# 2-Hydroxycaproic acid

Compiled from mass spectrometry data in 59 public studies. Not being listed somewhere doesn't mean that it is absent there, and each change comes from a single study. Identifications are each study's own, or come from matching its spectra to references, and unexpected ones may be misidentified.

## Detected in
- blood plasma (Homo sapiens)  9 studies
- blood serum (Homo sapiens)  9 studies
- feces (Mus musculus)  7 studies
- feces (Homo sapiens)  5 studies
- blood serum (Mus musculus)  3 studies
- feces (Bos taurus)  2 studies
- rumen fluid (Bos taurus)  2 studies
- cecal contents (Gallus gallus)  2 studies
- cecal contents (Mus musculus)  2 studies
- jejunum (Bos grunniens)  1 study
- jejunum (Bos grunniens with Escherichia coli)  1 study
- jejunum (Bos grunniens with Escherichia coli with Pediococcus pentosaceus)  1 study
- blood plasma (Bos taurus)  1 study
- rectal contents (Capra hircus)  1 study
- blood serum (Capra hircus)  1 study
- patient-derived xenograft tumor (Homo sapiens with Mus musculus)  1 study
- breast tumor (Homo sapiens)  1 study
- glioblastoma xenograft (Homo sapiens with Mus musculus)  1 study
- colon contents (Mus musculus)  1 study
- heart (Mus musculus)  1 study
- placenta (Mus musculus)  1 study
- liver (Mus musculus)  1 study
- striatum (Mus musculus)  1 study
- grain (Oryza sativa)  1 study
- colonic contents (Ovis aries)  1 study
- blood serum (Sus scrofa)  1 study
- colon contents (Sus scrofa)  1 study
- feces (Trachemys scripta elegans)  1 study
- grassland soil (microbial community)  1 study
- supragingival dental plaque (microbial community with Homo sapiens)  1 study

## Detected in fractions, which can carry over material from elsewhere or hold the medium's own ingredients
- cultured cells, culture medium (Bacillus subtilis)  1 study
- cultured cells, culture medium (Lactobacillus fermentum)  1 study
- cultured cells, culture medium (Lactobacillus plantarum)  1 study
- cultured cells, culture medium (Lactobacillus rhamnosus)  1 study
- gut microbiome culture, culture medium (microbial community)  1 study

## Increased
- non-functioning pituitary neuroendocrine tumor vs healthy, in human blood serum: 1.7-fold (n=17)
- total lung irradiation vs no irradiation, in feces of mice: 3.6-fold (n=6)
- inflammatory bowel disease vs healthy controls, in human feces: 2.8-fold (n=43)
- black rice varieties vs red rice varieties, in mature unmilled grains of Asian rice (Oryza sativa) varieties: 2.2-fold (n=24)

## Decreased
- non-absorbable antibiotics vs saline, both after total lung irradiation, in feces of mice: 3.5-fold (n=6)